## Metabolites in tomato (Solanum lycopersicum) root tips, positive-ion LC-MS

Root tips were cut from washed roots of untreated control tomato plants on day 5. The plants were controls in a study of acetoin and 2,3-butanediol from engineered Bacillus subtilis. Methanol-water extracts were profiled by untargeted UHPLC-MS in positive ion mode.

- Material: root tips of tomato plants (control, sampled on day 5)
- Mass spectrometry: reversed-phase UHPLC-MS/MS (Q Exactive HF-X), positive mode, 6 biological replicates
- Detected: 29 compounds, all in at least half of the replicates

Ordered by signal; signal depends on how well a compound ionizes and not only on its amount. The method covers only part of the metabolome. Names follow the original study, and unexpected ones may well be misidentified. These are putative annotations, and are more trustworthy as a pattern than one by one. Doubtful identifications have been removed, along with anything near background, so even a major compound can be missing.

Tomatine; Tomatidine; Adenine; 9,12,13-TriHOME; Proline; LPC 16:0; Guanine; Pyroglutamic acid; Uracil; Pantothenic acid; Cytosine; Riboflavin.
Hypoxanthine; Glutamic acid; Guanosine; Lysine; LPC 18:0; 5'-Methylthioadenosine; Rutin; Phytosphingosine; MG 16:0; Aspartic acid; Xanthine; Methionine.
Homogentisic acid; Indole-3-carboxaldehyde; Abscisic acid; Carnitine; Jasmonoylisoleucine.

Tomatine and its aglycone tomatidine lead the list, followed by nucleobases and proline. Part of the tomatidine signal may come from sugar loss from tomatine in the ion source.